Lipid species in surface mixed-layer marine plankton particulate matter across the global ocean [1-150 of 300]

Seawater was collected from within the surface mixed layer on seven research cruises spanning the Atlantic, North Pacific and Southern Oceans, and particles were captured on 0.22 µm filters. This material is a mixed community of phytoplankton, bacteria, small heterotrophs and detritus. Lipids were extracted with a modified Bligh and Dyer method and measured by reverse-phase LC-MS, with each lipid class quantified against representative standard curves and triacylglycerols further corrected for their chain length and unsaturation. The survey covered ten glycerolipid classes, including storage triacylglycerols, chloroplast glycolipids, phospholipids and the betaine lipids typical of many algae.

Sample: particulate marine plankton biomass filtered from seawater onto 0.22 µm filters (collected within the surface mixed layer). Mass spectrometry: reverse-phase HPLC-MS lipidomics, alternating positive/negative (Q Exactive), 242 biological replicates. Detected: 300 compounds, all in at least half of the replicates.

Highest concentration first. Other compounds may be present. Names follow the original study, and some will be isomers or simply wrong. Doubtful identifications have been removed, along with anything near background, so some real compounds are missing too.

| Rank | Molecule | Found in |
| --- | --- | --- |
| 1 | TG 50:1 | 242/242 |
| 2 | TG 48:1 | 242/242 |
| 3 | SQDG 30:0 | 242/242 |
| 4 | TG 52:2 | 242/242 |
| 5 | TG 50:2 | 242/242 |
| 6 | TG 52:6 | 242/242 |
| 7 | TG 48:2 | 242/242 |
| 8 | TG 46:1 | 242/242 |
| 9 | SQDG 30:1 | 242/242 |
| 10 | TG 60:12 | 242/242 |
| 11 | TG 52:1 | 242/242 |
| 12 | MGDG 30:1 | 242/242 |
| 13 | MGDG 36:9 | 242/242 |
| 14 | TG 50:6 | 242/242 |
| 15 | TG 54:10 | 242/242 |
| 16 | TG 54:7 | 242/242 |
| 17 | TG 50:3 | 242/242 |
| 18 | TG 52:7 | 242/242 |
| 19 | TG 52:9 | 242/242 |
| 20 | PC 38:6 | 242/242 |
| 21 | TG 56:11 | 242/242 |
| 22 | TG 52:5 | 242/242 |
| 23 | TG 52:10 | 242/242 |
| 24 | TG 50:5 | 242/242 |
| 25 | TG 56:7 | 242/242 |
| 26 | PE 34:2 | 242/242 |
| 27 | TG 46:0 | 226/242 |
| 28 | TG 50:4 | 242/242 |
| 29 | TG 46:2 | 242/242 |
| 30 | TG 54:11 | 242/242 |
| 31 | TG 48:3 | 242/242 |
| 32 | TG 60:2 | 135/242 |
| 33 | TG 52:3 | 242/242 |
| 34 | MGDG 34:1 | 242/242 |
| 35 | TG 48:0 | 232/242 |
| 36 | PE 32:1 | 242/242 |
| 37 | TG 56:1 | 177/242 |
| 38 | TG 58:12 | 242/242 |
| 39 | DGCC 38:6 | 240/242 |
| 40 | TG 52:4 | 242/242 |
| 41 | MGDG 36:10 | 242/242 |
| 42 | TG 44:0 | 239/242 |
| 43 | TG 54:8 | 242/242 |
| 44 | PG 32:1 | 242/242 |
| 45 | TG 54:9 | 242/242 |
| 46 | TG 56:10 | 242/242 |
| 47 | TG 58:11 | 242/242 |
| 48 | DGDG 30:1 | 177/242 |
| 49 | DGDG 34:1 | 232/242 |
| 50 | TG 52:8 | 241/242 |
| 51 | TG 48:5 | 242/242 |
| 52 | TG 58:2 | 171/242 |
| 53 | MGDG 32:1 | 241/242 |
| 54 | SQDG 32:4 | 242/242 |
| 55 | TG 54:12 | 241/242 |
| 56 | TG 54:1 | 232/242 |
| 57 | PE 34:1 | 242/242 |
| 58 | PE 36:2 | 242/242 |
| 59 | SQDG 32:1 | 242/242 |
| 60 | DGTS 38:6 or DGTA 38:6 | 242/242 |
| 61 | TG 50:10 | 242/242 |
| 62 | TG 56:8 | 242/242 |
| 63 | TG 54:0 | 210/242 |
| 64 | TG 44:1 | 242/242 |
| 65 | DGDG 32:1 | 242/242 |
| 66 | SQDG 32:0 | 230/242 |
| 67 | PG 34:2 | 242/242 |
| 68 | PG 32:2 | 242/242 |
| 69 | PE 32:2 | 242/242 |
| 70 | TG 54:2 | 241/242 |
| 71 | TG 50:0 | 234/242 |
| 72 | PG 36:2 | 231/242 |
| 73 | TG 50:7 | 241/242 |
| 74 | SQDG 32:2 | 241/242 |
| 75 | TG 54:3 | 241/242 |
| 76 | TG 56:9 | 242/242 |
| 77 | PE 38:6 | 241/242 |
| 78 | TG 54:5 | 232/242 |
| 79 | TG 56:6 | 241/242 |
| 80 | TG 56:12 | 232/242 |
| 81 | TG 42:0 | 242/242 |
| 82 | TG 52:0 | 206/242 |
| 83 | PC 36:6 | 241/242 |
| 84 | SQDG 36:7 | 242/242 |
| 85 | DGDG 32:2 | 242/242 |
| 86 | SQDG 32:3 | 230/242 |
| 87 | DGCC 44:12 | 241/242 |
| 88 | MGDG 30:2 | 242/242 |
| 89 | TG 56:2 | 240/242 |
| 90 | DGDG 30:0 | 167/242 |
| 91 | MGDG 32:2 | 240/242 |
| 92 | TG 50:8 | 241/242 |
| 93 | SQDG 34:3 | 232/242 |
| 94 | PG 34:1 | 241/242 |
| 95 | DGDG 34:2 | 242/242 |
| 96 | TG 54:4 | 241/242 |
| 97 | PC 40:10 | 241/242 |
| 98 | TG 46:5 | 231/242 |
| 99 | TG 46:4 | 242/242 |
| 100 | DGTS 40:10 or DGTA 40:10 | 242/242 |
| 101 | TG 46:3 | 242/242 |
| 102 | TG 48:6 | 240/242 |
| 103 | MGDG 34:2 | 242/242 |
| 104 | DGDG 36:7 | 238/242 |
| 105 | DGCC 36:6 | 242/242 |
| 106 | MGDG 30:0 | 241/242 |
| 107 | SQDG 38:6 | 242/242 |
| 108 | DGTS 36:2 or DGTA 36:2 | 177/242 |
| 109 | DGDG 34:3 | 242/242 |
| 110 | DGTS 36:6 or DGTA 36:6 | 242/242 |
| 111 | TG 58:10 | 241/242 |
| 112 | DGDG 34:4 | 241/242 |
| 113 | DGTS 42:11 or DGTA 42:11 | 242/242 |
| 114 | DGTS 28:0 or DGTA 28:0 | 242/242 |
| 115 | PC 36:5 | 167/242 |
| 116 | DGTS 34:5 or DGTA 34:5 | 242/242 |
| 117 | DGDG 34:5 | 230/242 |
| 118 | SQDG 34:1 | 242/242 |
| 119 | TG 48:4 | 242/242 |
| 120 | SQDG 34:4 | 242/242 |
| 121 | PE 40:6 | 177/242 |
| 122 | TG 58:8 | 242/242 |
| 123 | PC 34:5 | 231/242 |
| 124 | DGTS 34:2 or DGTA 34:2 | 177/242 |
| 125 | DGTS 32:4 or DGTA 32:4 | 242/242 |
| 126 | PG 36:5 | 231/242 |
| 127 | SQDG 36:8 | 240/242 |
| 128 | DGTS 32:1 or DGTA 32:1 | 241/242 |
| 129 | DGTS 34:4 or DGTA 34:4 | 242/242 |
| 130 | DGTS 36:5 or DGTA 36:5 | 241/242 |
| 131 | PE 30:1 | 242/242 |
| 132 | DGTS 30:1 or DGTA 30:1 | 242/242 |
| 133 | DGTS 34:1 or DGTA 34:1 | 242/242 |
| 134 | SQDG 34:5 | 241/242 |
| 135 | DGTS 32:2 or DGTA 32:2 | 242/242 |
| 136 | PG 30:1 | 242/242 |
| 137 | PE 36:6 | 242/242 |
| 138 | DGDG 32:0 | 176/242 |
| 139 | PC 36:2 | 172/242 |
| 140 | TG 58:3 | 175/242 |
| 141 | TG 58:9 | 242/242 |
| 142 | TG 44:2 | 242/242 |
| 143 | PC 30:0 | 167/242 |
| 144 | TG 56:3 | 242/242 |
| 145 | TG 54:6 | 124/242 |
| 146 | TG 60:3 | 147/242 |
| 147 | SQDG 34:2 | 242/242 |
| 148 | TG 58:7 | 242/242 |
| 149 | TG 62:12 | 241/242 |
| 150 | TG 58:6 | 242/242 |

Triacylglycerols make up most of the top of the list. Thylakoid glycolipids (SQDG, MGDG, DGDG), phospholipids and betaine lipids (DGCC, DGTS/DGTA) are also prominent, and many species are highly polyunsaturated, such as TG 60:12 and MGDG 36:9. Species are given as summed chain compositions, and DGTS cannot be told apart from its isomer DGTA.